== Fecal metabolites of postpartum Holstein dairy cows, healthy and with left displaced abomasum (HILIC negative mode) ==

Feces were collected on the day of diagnosis from postpartum Holstein cows with left displaced abomasum and from healthy herd-mates of similar parity and days in milk, then profiled by untargeted liquid chromatography–mass spectrometry. Left displaced abomasum is a periparturient disorder in which the abomasum moves to the left side of the abdomen; affected cows mobilize body fat heavily and become insulin resistant. This list covers only the compounds that differed between sick and healthy cows, not the full fecal inventory.

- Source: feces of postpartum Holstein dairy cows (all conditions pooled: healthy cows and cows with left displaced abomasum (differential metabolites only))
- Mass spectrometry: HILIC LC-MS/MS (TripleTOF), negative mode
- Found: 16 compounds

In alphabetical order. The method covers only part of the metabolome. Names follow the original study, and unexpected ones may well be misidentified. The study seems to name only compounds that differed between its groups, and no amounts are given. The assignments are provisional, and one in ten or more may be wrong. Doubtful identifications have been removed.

- 4-Hydroxyphenylacetic acid
- 4-Pyridoxic acid
- Azelaic acid
- cAMP
- Deoxyguanosine
- Ferulic acid
- Indole-3-acetic acid
- Lithocholic acid
- Oleanolic acid
- Pentadecanoic acid
- Pimelic acid
- Salicylic acid
- Sebacic acid
- Suberic acid
- Taurolithocholic acid
- Valeric acid

Several entries are products of gut microbial metabolism, including the secondary bile acids lithocholic acid and taurolithocholic acid, indole-3-acetic acid from tryptophan, and 4-hydroxyphenylacetic acid from aromatic amino acids. Plant-derived compounds such as ferulic acid and the triterpene oleanolic acid reflect the forage diet. A run of medium-chain dicarboxylic acids (pimelic, suberic, azelaic, sebacic) also appears.